**Metabolites in mouse gut bacterial culture supernatant with and without 7,8-dihydroxyflavone (negative-mode LC-MS)**

Gut bacteria from mice were grown in vitro in standard medium or in medium supplemented with 7,8-dihydroxyflavone, a plant-derived flavone. Cell-free supernatants were then profiled by untargeted LC-MS. The study asked whether the flavone reshapes microbial metabolism in ways that bear on uric acid production, which in the host is catalysed by xanthine oxidase acting on hypoxanthine and xanthine.

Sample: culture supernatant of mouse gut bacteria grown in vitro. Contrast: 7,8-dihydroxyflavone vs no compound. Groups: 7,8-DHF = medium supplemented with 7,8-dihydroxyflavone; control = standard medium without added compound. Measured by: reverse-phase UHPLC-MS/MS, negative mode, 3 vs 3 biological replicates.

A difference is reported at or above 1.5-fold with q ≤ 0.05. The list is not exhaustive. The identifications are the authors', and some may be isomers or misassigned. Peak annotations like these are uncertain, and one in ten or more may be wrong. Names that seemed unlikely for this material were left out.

Of 36 compounds tested, 1 was higher and 1 lower in “7,8-DHF” than in “control”.

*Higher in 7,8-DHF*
metabolite	fold
Xanthine	2.3×

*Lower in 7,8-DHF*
name	fold
4-Hydroxyphenylpyruvic acid	2.5×

Xanthine, a purine base that xanthine oxidase converts to uric acid, is higher in supernatants from cultures given the flavone. 4-Hydroxyphenylpyruvic acid, an intermediate of tyrosine metabolism, is lower.